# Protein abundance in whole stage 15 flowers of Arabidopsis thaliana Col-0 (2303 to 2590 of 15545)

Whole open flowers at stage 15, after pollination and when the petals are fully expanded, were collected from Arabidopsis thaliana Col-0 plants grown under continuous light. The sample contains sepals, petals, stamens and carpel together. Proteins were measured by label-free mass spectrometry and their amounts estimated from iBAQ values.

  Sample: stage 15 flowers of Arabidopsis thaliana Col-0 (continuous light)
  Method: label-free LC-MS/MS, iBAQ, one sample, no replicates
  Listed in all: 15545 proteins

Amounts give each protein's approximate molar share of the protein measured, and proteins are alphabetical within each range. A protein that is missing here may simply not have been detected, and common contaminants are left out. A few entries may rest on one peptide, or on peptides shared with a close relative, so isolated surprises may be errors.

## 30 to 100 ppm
{"gene": "4CL1", "description": "4-coumarate--CoA ligase 1"}
{"gene": "A36", "description": "Aspartic proteinase 36"}
{"gene": "AARE", "description": "Acylamino-acid-releasing enzyme"}
{"gene": "ABCC1", "description": "ABC transporter C family member 1"}
{"gene": "ABCF4", "description": "ABC transporter F family member 4"}
{"gene": "ABCI6", "description": "ABC transporter I family member 6, chloroplastic"}
{"gene": "ADH1", "description": "Alcohol dehydrogenase class-P"}
{"gene": "AER", "description": "NADPH-dependent oxidoreductase 2-alkenal reductase"}
{"gene": "AGD5", "description": "ADP-ribosylation factor GTPase-activating protein AGD5"}
{"gene": "AHL13", "description": "AT-hook motif nuclear-localized protein 13"}
{"gene": "AHL3", "description": "AT-hook motif nuclear-localized protein 3"}
{"gene": "AIG2B", "description": "Protein AIG2 B"}
{"gene": "AMPD", "description": "AMP deaminase"}
{"gene": "AP1M2", "description": "AP-1 complex subunit mu-2"}
{"gene": "AP4M", "description": "AP-4 complex subunit mu"}
{"gene": "APL2", "description": "Glucose-1-phosphate adenylyltransferase large subunit 2, chloroplastic"}
{"gene": "ARAC10", "description": "Rac-like GTP-binding protein ARAC10"}
{"gene": "ARAC3", "description": "Rac-like GTP-binding protein ARAC3"}
{"gene": "ARF8", "description": "Auxin response factor 8"}
{"gene": "ARGAH1", "description": "Arginase 1, mitochondrial"}
{"gene": "At1g02816", "description": "Uncharacterized protein"}
{"gene": "At1g04670", "description": "Uncharacterized protein"}
{"gene": "At1g04850", "description": "UBA domain-containing protein"}
{"gene": "At1g07080", "description": "At1g07080/F10K1_15"}
{"gene": "At1g08160", "description": "Uncharacterized protein At1g08160"}
{"gene": "At1g14450", "description": "NADH dehydrogenase [ubiquinone] 1 beta subcomplex subunit 3-B"}
{"gene": "At1g16790", "description": "At1g16790"}
{"gene": "At1g17030", "description": "Uncharacterized protein At1g17030/F20D23_27"}
{"gene": "At1g21670", "description": "(thale cress) hypothetical protein"}
{"gene": "At1g23440", "description": "(thale cress) hypothetical protein"}
{"gene": "At1g29040", "description": "50S ribosomal protein L34"}
{"gene": "At1g30710", "description": "Berberine bridge enzyme-like 9"}
{"gene": "At1g33490", "description": "E3 ubiquitin-protein ligase"}
{"gene": "At1g42480", "description": "TLR4 regulator/MIR-interacting MSAP protein"}
{"gene": "At1g48750", "description": "(thale cress) hypothetical protein"}
{"gene": "At1g51410", "description": "NAD-dependent epimerase/dehydratase domain-containing protein"}
{"gene": "At1g52670", "description": "(thale cress) hypothetical protein"}
{"gene": "At1g60070", "description": "AP-1 complex subunit gamma-2"}
{"gene": "At1g64330", "description": "At1g64330"}
{"gene": "At1g65900", "description": "Plant/protein"}
{"gene": "At1g67680", "description": "Signal recognition particle subunit SRP72"}
{"gene": "At1g70820", "description": "phosphoglucomutase (alpha-D-glucose-1,6-bisphosphate-dependent)"}
{"gene": "At1g74260", "description": "Probable phosphoribosylformylglycinamidine synthase, chloroplastic/mitochondrial"}
{"gene": "At1g76810", "description": "Translation initiation factor IF-2 like protein"}
{"gene": "At1g78820", "description": "EP1-like glycoprotein 1"}
{"gene": "At1g79990", "description": "Coatomer subunit beta'-1"}
{"gene": "At2g20280", "description": "Zinc finger CCCH domain-containing protein 21"}
{"gene": "At2g26730", "description": "Probable inactive receptor kinase At2g26730"}
{"gene": "At2g31725", "description": "(thale cress) hypothetical protein"}
{"gene": "At2g35810", "description": "Ureidoglycolate hydrolase"}
{"gene": "At2g35820", "description": "Uncharacterized protein At2g35820"}
{"gene": "At3g01250", "description": "At3g01250"}
{"gene": "At3g02880", "description": "Probable inactive receptor kinase At3g02880"}
{"gene": "At3g02900", "description": "Low-density receptor-like protein"}
{"gene": "At3g03980", "description": "NADPH-dependent aldehyde reductase-like protein, chloroplastic"}
{"gene": "AT3G05000", "description": ""}
{"gene": "At3g05230", "description": "Signal peptidase complex subunit 3A"}
{"gene": "At3g05500", "description": "REF/SRPP-like protein At3g05500"}
{"gene": "At3g07090", "description": "AT3G07090 protein"}
{"gene": "At3g07470", "description": "DUF538 family protein"}
{"gene": "AT3G08600", "description": ""}
{"gene": "At3g08943", "description": "ARM repeat superfamily protein"}
{"gene": "At3g09930", "description": "GDSL esterase/lipase At3g09930"}
{"gene": "AT3G11070", "description": ""}
{"gene": "At3g14920", "description": "Peptide N-acetyl-beta-D-glucosaminyl asparaginase amidase A N-terminal domain-containing protein"}
{"gene": "At3g21140", "description": "Pyridoxamine 5'-phosphate oxidase family protein"}
{"gene": "At3g22850", "description": "(thale cress) hypothetical protein"}
{"gene": "At3g27930", "description": "Beta-galactosidase"}
{"gene": "At3g44620", "description": "acid phosphatase"}
{"gene": "At3g51050", "description": "FG-GAP repeat-containing protein"}
{"gene": "At3g57050", "description": "Cystathionine beta-lyase, chloroplastic"}
{"gene": "At3g62310", "description": "Probable pre-mRNA-splicing factor ATP-dependent RNA helicase DEAH2"}
{"gene": "AT3G62840", "description": ""}
{"gene": "At4g00165", "description": "Putative lipid-binding protein At4g00165"}
{"gene": "At4g13710", "description": "Probable pectate lyase 15"}
{"gene": "At4g14100", "description": "Uncharacterized protein At4g14100"}
{"gene": "At4g20460", "description": "Probable UDP-arabinose 4-epimerase 3"}
{"gene": "At4g21660", "description": "Spliceosome associated protein-like"}
{"gene": "At4g22360", "description": "SWIB complex BAF60b domain-containing protein"}
{"gene": "At4g30140", "description": "GDSL esterase/lipase At4g30140"}
{"gene": "At4g31140", "description": "Glucan endo-1,3-beta-glucosidase 5"}
{"gene": "At4g33360", "description": "Uncharacterized protein At4g33360"}
{"gene": "At4g34150", "description": "At4g34150"}
{"gene": "At4g39970", "description": "Haloacid dehalogenase-like hydrolase domain-containing protein At4g39970"}
{"gene": "At5g02940", "description": "Putative ion channel POLLUX-like 1"}
{"gene": "AT5G03880", "description": ""}
{"gene": "At5g07340", "description": "Calnexin homolog 2"}
{"gene": "At5g07600", "description": "Pollen coat oleosin-glycine rich protein"}
{"gene": "At5g07830", "description": "Heparanase-like protein 1"}
{"gene": "AT5G08540", "description": ""}
{"gene": "At5g13140", "description": "Pollen Ole e 1 allergen and extensin family protein"}
{"gene": "At5g16590", "description": "Probable inactive receptor kinase At5g16590"}
{"gene": "AT5G17070", "description": ""}
{"gene": "AT5G17340", "description": ""}
{"gene": "At5g18420", "description": "CCR4-NOT transcription complex subunit 11"}
{"gene": "At5g18800", "description": "NADH dehydrogenase [ubiquinone] 1 alpha subcomplex subunit 8-B"}
{"gene": "At5g23890", "description": "AT5G23890 protein"}
{"gene": "At5g42850", "description": "Thioredoxin-like protein Clot"}
{"gene": "At5g45170", "description": "Haloacid dehalogenase-like hydrolase (HAD) superfamily protein"}
{"gene": "AT5G46020", "description": ""}
{"gene": "At5g48020", "description": "2-oxoglutarate (2OG) and Fe(II)-dependent oxygenase superfamily protein"}
{"gene": "AT5G48140", "description": ""}
{"gene": "AT5G48650", "description": ""}
{"gene": "At5g64030", "description": "Probable methyltransferase PMT26"}
{"gene": "ATARFC1", "description": ""}
{"gene": "ATG3", "description": "Autophagy-related protein 3"}
{"gene": "ATR1", "description": "NADPH--cytochrome P450 reductase 1"}
{"gene": "ATS1", "description": "Glycerol-3-phosphate acyltransferase, chloroplastic"}
{"gene": "AVPL1", "description": "Pyrophosphate-energized membrane proton pump 2"}
{"gene": "AXR1", "description": "NEDD8-activating enzyme E1 regulatory subunit AXR1"}
{"gene": "AXR4", "description": "Protein AUXIN RESPONSE 4"}
{"gene": "B''GAMMA", "description": "Probable serine/threonine protein phosphatase 2A regulatory subunit B''gamma"}
{"gene": "BCAT5", "description": "Branched-chain-amino-acid aminotransferase 5, chloroplastic"}
{"gene": "BETAA-AD", "description": "Beta-adaptin-like protein A"}
{"gene": "BGAL4", "description": "Beta-galactosidase 4"}
{"gene": "BGLU42", "description": "Beta-glucosidase 42"}
{"gene": "BIG5", "description": "Brefeldin A-inhibited guanine nucleotide-exchange protein 5"}
{"gene": "BOLA4", "description": "Protein BOLA4, chloroplastic/mitochondrial"}
{"gene": "BSK1", "description": "Serine/threonine-protein kinase BSK1"}
{"gene": "CAD4", "description": "Cinnamyl alcohol dehydrogenase 4"}
{"gene": "CAS1", "description": "Cycloartenol synthase"}
{"gene": "CER1", "description": "Very-long-chain aldehyde decarbonylase CER1"}
{"gene": "CKA2", "description": "Casein kinase II subunit alpha-2"}
{"gene": "CLPC2", "description": "Chaperone protein ClpC2, chloroplastic"}
{"gene": "CLPD", "description": "Chaperone protein ClpD, chloroplastic"}
{"gene": "CLPR4", "description": "ATP-dependent Clp protease proteolytic subunit-related protein 4, chloroplastic"}
{"gene": "CML29", "description": "Probable calcium-binding protein CML29"}
{"gene": "COR15A", "description": "Protein COLD-REGULATED 15A, chloroplastic"}
{"gene": "COR15B", "description": "Protein COLD-REGULATED 15B, chloroplastic"}
{"gene": "CPA", "description": "N-carbamoylputrescine amidase"}
{"gene": "CRD1", "description": "Magnesium-protoporphyrin IX monomethyl ester [oxidative] cyclase, chloroplastic"}
{"gene": "CSN7", "description": "COP9 signalosome complex subunit 7"}
{"gene": "CYB561A", "description": "Transmembrane ascorbate ferrireductase 1"}
{"gene": "CYP37", "description": "Peptidyl-prolyl cis-trans isomerase CYP37, chloroplastic"}
{"gene": "CYP51G1", "description": "Sterol 14-demethylase"}
{"gene": "CYS2", "description": "Cysteine proteinase inhibitor 2"}
{"gene": "DAPB1", "description": "4-hydroxy-tetrahydrodipicolinate reductase 1, chloroplastic"}
{"gene": "DELTA-OAT", "description": "Ornithine aminotransferase, mitochondrial"}
{"gene": "DF1", "description": "Trihelix transcription factor DF1"}
{"gene": "DHDPS2", "description": "4-hydroxy-tetrahydrodipicolinate synthase 2, chloroplastic"}
{"gene": "DIT2-1", "description": "Dicarboxylate transporter 2.1, chloroplastic"}
{"gene": "ECHIA", "description": "Probable enoyl-CoA hydratase 1, peroxisomal"}
{"gene": "ECI3", "description": "Enoyl-CoA delta isomerase 3"}
{"gene": "ECT2", "description": "YTH domain-containing protein ECT2"}
{"gene": "EPSIN1", "description": "Clathrin interactor EPSIN 1"}
{"gene": "ERABP1", "description": "Auxin-binding protein 1"}
{"gene": "ERD3", "description": "Probable methyltransferase PMT21"}
{"gene": "ETFB", "description": "Electron transfer flavoprotein subunit beta, mitochondrial"}
{"gene": "EXPA3", "description": "Expansin-A3"}
{"gene": "EXPA5", "description": "Expansin-A5"}
{"gene": "FAD2", "description": "Delta(12)-fatty-acid desaturase"}
{"gene": "FAX1", "description": "Protein FATTY ACID EXPORT 1, chloroplastic"}
{"gene": "FDC1", "description": "Ferredoxin C 1, chloroplastic"}
{"gene": "FHIT", "description": "Bifunctional bis(5'-adenosyl)-triphosphatase/adenylylsulfatase FHIT"}
{"gene": "FIP1", "description": "GEM-like protein 1"}
{"gene": "FKBP17-2", "description": "Peptidyl-prolyl cis-trans isomerase FKBP17-2, chloroplastic"}
{"gene": "FTSH3", "description": "ATP-dependent zinc metalloprotease FTSH 3, mitochondrial"}
{"gene": "GAMMA-ADR", "description": "AP-1 complex subunit gamma-1"}
{"gene": "GAPC2", "description": "Glyceraldehyde-3-phosphate dehydrogenase GAPC2, cytosolic"}
{"gene": "GASA14", "description": "Gibberellin-regulated protein 14"}
{"gene": "GATA", "description": "Glutamyl-tRNA(Gln) amidotransferase subunit A, chloroplastic/mitochondrial"}
{"gene": "GLCAK1", "description": "Glucuronokinase 1"}
{"gene": "GLCNAC1PUT1", "description": "UDP-N-acetylglucosamine diphosphorylase 1"}
{"gene": "GLN1-5", "description": "Glutamine synthetase cytosolic isozyme 1-5"}
{"gene": "GPP1", "description": "(DL)-glycerol-3-phosphatase 1, mitochondrial"}
{"gene": "GRH1", "description": "GRR1-like protein 1"}
{"gene": "GRXS15", "description": "Monothiol glutaredoxin-S15, mitochondrial"}
{"gene": "GRXS16", "description": "Bifunctional monothiol glutaredoxin-S16, chloroplastic"}
{"gene": "GSTF6", "description": "Glutathione S-transferase F6"}
{"gene": "GSTT1", "description": "Glutathione S-transferase T1"}
{"gene": "GWD1", "description": "Alpha-glucan water dikinase 1, chloroplastic"}
{"gene": "HCF244", "description": "Protein HIGH CHLOROPHYLL FLUORESCENCE PHENOTYPE 244, chloroplastic"}
{"gene": "HIPP25", "description": "Heavy metal-associated isoprenylated plant protein 25"}
{"gene": "HLB1", "description": "Protein HLB1"}
{"gene": "HOL1", "description": "Thiocyanate methyltransferase 1"}
{"gene": "HXK2", "description": "Hexokinase-2"}
{"gene": "IBR3", "description": "Probable acyl-CoA dehydrogenase IBR3"}
{"gene": "INT4", "description": "Inositol transporter 4"}
{"gene": "ISPF", "description": "2-C-methyl-D-erythritol 2,4-cyclodiphosphate synthase, chloroplastic"}
{"gene": "ISPH", "description": "4-hydroxy-3-methylbut-2-enyl diphosphate reductase, chloroplastic"}
{"gene": "KTI5", "description": "Kunitz trypsin inhibitor 5"}
{"gene": "LCR25", "description": "Defensin-like protein 159"}
{"gene": "LHCA2", "description": "Photosystem I chlorophyll a/b-binding protein 2, chloroplastic"}
{"gene": "LPA3", "description": "Protein LPA3"}
{"gene": "LSM4", "description": "Sm-like protein LSM4"}
{"gene": "LSM7", "description": "Sm-like protein LSM7"}
{"gene": "LTPG29", "description": "Non-specific lipid transfer protein GPI-anchored 29"}
{"gene": "MAP1A", "description": "Methionine aminopeptidase 1A"}
{"gene": "MAP70.1", "description": "Microtubule-associated protein 70-1"}
{"gene": "MCCA", "description": "Methylcrotonoyl-CoA carboxylase subunit alpha, mitochondrial"}
{"gene": "MCCB", "description": "Methylcrotonoyl-CoA carboxylase beta chain, mitochondrial"}
{"gene": "MDAR4", "description": "Monodehydroascorbate reductase 4, peroxisomal"}
{"gene": "MGL", "description": "Methionine gamma-lyase"}
{"gene": "MORF1", "description": "Multiple organellar RNA editing factor 1, mitochondrial"}
{"gene": "MPC1", "description": "Mitochondrial pyruvate carrier 1"}
{"gene": "MPC3", "description": "Mitochondrial pyruvate carrier 3"}
{"gene": "MPK8", "description": "Mitogen-activated protein kinase 8"}
{"gene": "MTN1", "description": "5'-methylthioadenosine nucleosidase"}
{"gene": "NIFU4", "description": "NifU-like protein 4, mitochondrial"}
{"gene": "NIT2", "description": "Nitrilase 2"}
{"gene": "NMT2", "description": "Phosphoethanolamine N-methyltransferase 2"}
{"gene": "NTF2", "description": "Nuclear transport factor 2"}
{"gene": "NUDT7", "description": "Nudix hydrolase 7"}
{"gene": "NUP50A", "description": "Nuclear pore complex protein NUP50A"}
{"gene": "OBAP1B", "description": "Oil body-associated protein 1B"}
{"gene": "OVA6", "description": "Proline--tRNA ligase, chloroplastic/mitochondrial"}
{"gene": "P4H9", "description": "Probable prolyl 4-hydroxylase 9"}
{"gene": "PAB5", "description": "Polyadenylate-binding protein 5"}
{"gene": "PAE12", "description": "Pectin acetylesterase 12"}
{"gene": "PANK2", "description": "Pantothenate kinase 2"}
{"gene": "PAO", "description": "Pheophorbide a oxygenase, chloroplastic"}
{"gene": "PAP4", "description": "Probable plastid-lipid-associated protein 4, chloroplastic"}
{"gene": "PAT1", "description": "Anthranilate phosphoribosyltransferase, chloroplastic"}
{"gene": "PDF1", "description": "Protodermal factor 1"}
{"gene": "PDIL5-1", "description": "Protein disulfide-isomerase 5-1"}
{"gene": "PDS5A", "description": "Sister chromatid cohesion protein PDS5 homolog A"}
{"gene": "PDX11", "description": "Pyridoxal 5'-phosphate synthase subunit PDX1.1"}
{"gene": "PDX12", "description": "Pyridoxal 5'-phosphate synthase-like subunit PDX1.2"}
{"gene": "PECT1", "description": "Ethanolamine-phosphate cytidylyltransferase"}
{"gene": "PER41", "description": "Peroxidase 41"}
{"gene": "PER58", "description": "Peroxidase 58"}
{"gene": "PER71", "description": "Peroxidase 71"}
{"gene": "PEX7", "description": "Peroxisome biogenesis protein 7"}
{"gene": "PIP2-3", "description": "Aquaporin PIP2-3"}
{"gene": "PLIM2A", "description": "LIM domain-containing protein PLIM2a"}
{"gene": "PMAT1", "description": "Phenolic glucoside malonyltransferase 1"}
{"gene": "PP16-2", "description": "16 kDa phloem protein 2"}
{"gene": "PP2A1", "description": "Serine/threonine-protein phosphatase PP2A-1 catalytic subunit"}
{"gene": "PP2AB1", "description": "Serine/threonine protein phosphatase 2A 55 kDa regulatory subunit B alpha isoform"}
{"gene": "PPD1", "description": "PsbP domain-containing protein 1, chloroplastic"}
{"gene": "PRMT13", "description": "Probable histone-arginine methyltransferase 1.3"}
{"gene": "PRMT14", "description": "Probable histone-arginine methyltransferase 1.4"}
{"gene": "PSBR", "description": "Photosystem II 10 kDa polypeptide, chloroplastic"}
{"gene": "PUMP5", "description": "Mitochondrial uncoupling protein 5"}
{"gene": "PUMY", "description": "Pseudouridine-5'-phosphate glycosidase"}
{"gene": "PXG4", "description": "Probable peroxygenase 4"}
{"gene": "QUA3", "description": "Probable pectin methyltransferase QUA3"}
{"gene": "RAD52-1", "description": "DNA repair RAD52-like protein 1, mitochondrial"}
{"gene": "RAF1.1", "description": "Rubisco accumulation factor 1.1, chloroplastic"}
{"gene": "RBX1A", "description": "RING-box protein 1a"}
{"gene": "REM19", "description": "B3 domain-containing protein REM19"}
{"gene": "RGGA", "description": "RGG repeats nuclear RNA binding protein A"}
{"gene": "RH21", "description": "DEAD-box ATP-dependent RNA helicase 21"}
{"gene": "RHM3", "description": "Trifunctional UDP-glucose 4,6-dehydratase/UDP-4-keto-6-deoxy-D-glucose 3,5-epimerase/UDP-4-keto-L-rhamnose-reductase RHM3"}
{"gene": "rpl20", "description": "Large ribosomal subunit protein bL20c"}
{"gene": "RPL24C", "description": "Probable ribosome biogenesis protein RLP24"}
{"gene": "rps18", "description": "Small ribosomal subunit protein bS18c"}
{"gene": "RPS29A", "description": "Small ribosomal subunit protein uS14z/uS14y/uS14x"}
{"gene": "RPS6A", "description": "Small ribosomal subunit protein eS6z"}
{"gene": "RRF", "description": "Ribosome-recycling factor, chloroplastic"}
{"gene": "S-ACP-DES1", "description": "Stearoyl-[acyl-carrier-protein] 9-desaturase 1, chloroplastic"}
{"gene": "SAC6", "description": "Phosphoinositide phosphatase SAC6"}
{"gene": "SAC7", "description": "Phosphoinositide phosphatase SAC7"}
{"gene": "SAG13", "description": "Senescence-associated protein 13"}
{"gene": "SARD4", "description": "Protein SAR DEFICIENT 4"}
{"gene": "SEC23B", "description": "Protein transport protein SEC23 B"}
{"gene": "SGPP", "description": "Haloacid dehalogenase-like hydrolase domain-containing protein Sgpp"}
{"gene": "SPT16", "description": "FACT complex subunit SPT16"}
{"gene": "SRC2", "description": "Protein SRC2 homolog"}
{"gene": "SRP-54C", "description": "Signal recognition particle subunit SRP54 3"}
{"gene": "SSL5", "description": "Protein STRICTOSIDINE SYNTHASE-LIKE 5"}
{"gene": "SUC1", "description": "Sucrose transport protein SUC1"}
{"gene": "SUFE1", "description": "SufE-like protein 1, chloroplastic/mitochondrial"}
{"gene": "SUR1", "description": "S-alkyl-thiohydroximate lyase SUR1"}
{"gene": "SYP132", "description": "Syntaxin-132"}
{"gene": "TET8", "description": "Tetraspanin-8"}
{"gene": "TFCA", "description": "Tubulin-folding cofactor A"}
{"gene": "TFCB", "description": "Tubulin-folding cofactor B"}
{"gene": "TIC22", "description": "Protein TIC 22, chloroplastic"}
{"gene": "TIM23-2", "description": "Mitochondrial import inner membrane translocase subunit TIM23-2"}
{"gene": "TIM44-2", "description": "Mitochondrial import inner membrane translocase subunit TIM44-2"}
{"gene": "TIR", "description": "Toll/interleukin-1 receptor-like protein"}
{"gene": "TKL-2", "description": "Transketolase-2, chloroplastic"}
{"gene": "TMN8", "description": "Transmembrane 9 superfamily member 8"}
{"gene": "TOC159", "description": "Translocase of chloroplast 159, chloroplastic"}
{"gene": "TOL1", "description": "TOM1-like protein 1"}
{"gene": "U2AF65B", "description": "Splicing factor U2af large subunit B"}
{"gene": "UBA2", "description": "Ubiquitin-activating enzyme E1 2"}
{"gene": "UBA2A", "description": "UBP1-associated protein 2A"}
{"gene": "UBC27", "description": "Ubiquitin-conjugating enzyme E2 27"}
{"gene": "UGLYAH", "description": "(S)-ureidoglycine aminohydrolase"}
{"gene": "UGT72B1", "description": "UDP-glycosyltransferase 72B1"}
{"gene": "UGT75D1", "description": "UDP-glycosyltransferase 75D1"}
{"gene": "UGT85A3", "description": "UDP-glycosyltransferase 85A3"}
{"gene": "UPF1", "description": "Regulator of nonsense transcripts 1 homolog"}
{"gene": "VHA-G3", "description": "V-type proton ATPase subunit G3"}
{"gene": "WHY1", "description": "Single-stranded DNA-binding protein WHY1, chloroplastic"}
{"gene": "WHY3", "description": "Single-stranded DNA-binding protein WHY3, chloroplastic"}